Feruloylspermidine

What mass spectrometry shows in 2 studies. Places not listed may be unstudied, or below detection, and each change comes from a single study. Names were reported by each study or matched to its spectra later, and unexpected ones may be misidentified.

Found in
  leaf (Nicotiana benthamiana): 1 study
  grain (Triticum aestivum): 1 study

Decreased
  35S::sp-GhJAZ24 transgenic vs wild type, in leaves of Nicotiana benthamiana plants: 2.5x (n=6)